# AGI5198 versus vehicle in Golgi-enriched fractions of human U251 glioma cells expressing IDH1 R132H: positive-mode lipidomics

U251 glioma cells engineered to express the IDH1 R132H mutant were treated with 12.5 µM AGI5198 or DMSO vehicle. The R132H mutation gives IDH1 a new activity that produces the oncometabolite D-2-hydroxyglutarate, and AGI5198 selectively inhibits the mutant enzyme. Golgi-enriched fractions were isolated with a commercial enrichment kit, and their lipids were extracted and profiled by reversed-phase LC-MS in positive ion mode.

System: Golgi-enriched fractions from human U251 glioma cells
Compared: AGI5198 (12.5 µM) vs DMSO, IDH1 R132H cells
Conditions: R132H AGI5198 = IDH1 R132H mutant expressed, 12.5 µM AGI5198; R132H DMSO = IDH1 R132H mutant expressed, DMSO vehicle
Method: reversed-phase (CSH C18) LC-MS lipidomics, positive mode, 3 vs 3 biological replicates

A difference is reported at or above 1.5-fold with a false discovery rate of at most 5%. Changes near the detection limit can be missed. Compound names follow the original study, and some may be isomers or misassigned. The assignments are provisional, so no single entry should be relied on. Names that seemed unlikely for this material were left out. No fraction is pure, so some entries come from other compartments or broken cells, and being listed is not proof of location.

Of 18 compounds tested, 1 was higher and none lower in “R132H AGI5198” than in “R132H DMSO”.

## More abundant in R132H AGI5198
metabolite	fold	q
LPC 20:4	2.4-fold	0.02

One lipid passed the test: lysophosphatidylcholine carrying arachidonic acid (LPC 20:4), a polyunsaturated lysophospholipid, was higher with the inhibitor. The fractions are kit-enriched rather than pure Golgi, and the survey covered a limited set of annotated phospholipids.